**Metabolites in feces of mice with alcohol-induced liver disease (HILIC LC-MS, positive mode)**

Stool from mice in an alcohol-fed model of alcoholic liver disease was extracted and profiled by hydrophilic-interaction chromatography with positive-ion mass spectrometry. The study asks how the gut microbiota, notably enterotoxigenic Bacteroides fragilis, worsens alcohol-induced liver injury through host and microbial metabolism.

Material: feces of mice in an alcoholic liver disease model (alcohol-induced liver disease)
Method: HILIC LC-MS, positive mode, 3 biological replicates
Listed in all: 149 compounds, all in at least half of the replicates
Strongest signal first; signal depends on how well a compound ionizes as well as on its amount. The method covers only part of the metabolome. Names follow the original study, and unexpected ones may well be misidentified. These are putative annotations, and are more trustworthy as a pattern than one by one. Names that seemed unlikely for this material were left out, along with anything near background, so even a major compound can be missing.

1. Hypoxanthine
2. Creatinine
3. Sphingosine
4. Betaine
5. LPC 18:0
6. Proline
7. LPC 16:0
8. SPB 18:0;O2
9. Leucine
10. Carnitine
11. Cytosine
12. N1,N8-Diacetylspermidine
13. Creatine
14. LPC 18:1
15. Alanine
16. CAR 18:1
17. CAR 16:0
18. N-Acetylarginine
19. 5-Aminopentanoic acid
20. Trimethylamine N-oxide
21. 1-Methylnicotinamide
22. 1-Methylguanine
23. GABA
24. CAR 18:0
25. Thiamine
26. Ile-Pro
27. LPC 18:2
28. Pro-Asn
29. Adenosine
30. Histamine
31. Pro-Val
32. N-Acetylcadaverine
33. N1-Methyl-2-pyridone-5-carboxamide
34. Guanine
35. PC 16:0_18:1
36. Deoxyadenosine
37. Phe-Pro
38. CAR 2:0
39. N6-Acetyllysine
40. Tyrosine
41. Guanidoacetic acid
42. PC 34:2
43. SM 34:1;O2
44. Val-Pro
45. Threonine
46. Citrulline
47. Pro-Gly
48. LPE 18:0
49. Taurocholic acid
50. Met-Phe
51. Riboflavin
52. Deoxyinosine
53. Methionine sulfoxide
54. 4-Guanidinobutanoic acid
55. Phe-Val
56. N-Carbamoylputrescine
57. 1-Methylhistamine
58. Leu-Glu
59. Tyr-Ile
60. Pro-Thr
61. Pro-Ala
62. CAR 18:2
63. Tryptophan
64. Ser-Leu
65. LPC 20:4
66. Val-Glu
67. Leu-Gly
68. Arginine
69. Tyr-Val
70. N2-Acetyllysine
71. LPE 18:1
72. CAR 14:0
73. Dimethylglycine
74. LPC 16:1
75. PC 16:0_16:0
76. Trp-Leu
77. Trigonelline
78. 1-Methylguanosine
79. Histidine
80. Leu-Gln
81. Leu-Trp
82. Serine
83. 4-Hydroxyproline
84. Cer 18:1;O2/16:0
85. N-Acetylgalactosamine
86. Xanthine
87. 3-Methylhistidine
88. Phe-Thr
89. Pipecolic acid
90. Lys-Pro
91. Pro-Ser
92. CAR 3:0
93. Phe-Ala
94. Pro-Tyr
95. Leu-Ala
96. Phosphocholine
97. Ala-Pro
98. Ornithine
99. Pro-His
100. Ala-Leu
101. Urobilin
102. Stercobilinogen
103. 2-Piperidone
104. Glycerophosphocholine
105. Lysine
106. Palmitamide
107. Trp-Pro
108. Val-Ala
109. Hyocholic acid
110. Pro-Pro
111. Biotin
112. N6,N6,N6-Trimethyllysine
113. Pro-Gln
114. Inosine
115. Phe-Glu
116. 2-Aminoadipic acid
117. PC 16:0_22:6
118. Glycine
119. Thr-Pro
120. LPC 14:0
121. Asparagine
122. Cytidine
123. Lys-Leu
124. Thr-Hyp
125. Pro-Glu
126. Tyramine
127. Val-Trp
128. Lys-Val
129. Pyridoxamine
130. Lys-Ala
131. Pro-Met
132. Thr-Ala
133. Gly-Pro
134. Deoxyguanosine
135. Pro-Hyp
136. Met-Pro
137. Thr-Thr
138. CAR 4:0
139. Thr-Met
140. CAR 5:0
141. Guanosine
142. Phe-Gly
143. Deoxycytidine
144. Pro-Lys
145. LPC 22:6
146. Pro-Asp
147. Lys-Glu
148. Lys-Asn
149. Lys-Thr

Hypoxanthine and creatinine rank highest, followed by the sphingoid base sphingosine; sphinganine also ranks high. Sphingoid bases can come from host cells and also from Bacteroides, which are among the few gut bacteria that make sphingolipids. Many short peptides, often containing proline, reflect protein digestion in the gut.